Linalool oxide

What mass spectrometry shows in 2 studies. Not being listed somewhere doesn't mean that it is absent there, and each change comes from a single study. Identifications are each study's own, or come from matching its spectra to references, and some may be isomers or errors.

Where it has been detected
bud (Lycium barbarum): 1 study
berry (Vitis vinifera): 1 study

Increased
water deficit vs irrigated, 93 days after anthesis (harvest), in berries of field-grown Vitis vinifera cv. Tocai Friulano grapevines: 4.6x (n=3)